**TG 18:1_34:3**

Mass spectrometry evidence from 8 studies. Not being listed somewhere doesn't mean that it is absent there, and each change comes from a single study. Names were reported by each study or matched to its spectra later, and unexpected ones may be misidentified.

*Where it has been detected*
- blood plasma (Homo sapiens)  2 studies
- N/TERT-1 cells (Homo sapiens)  1 study
- 786-O xenograft tumor (Homo sapiens with Mus musculus)  1 study
- blood serum (Homo sapiens)  1 study
- breast cancer cell lines (Homo sapiens)  1 study
- EO771 cells (Mus musculus)  1 study
- blubber (Tursiops truncatus)  1 study

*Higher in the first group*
- palmitoleic acid (5 µM, 2 days) vs DMSO [mouse EO771 breast cancer cells]: 32× (n=3)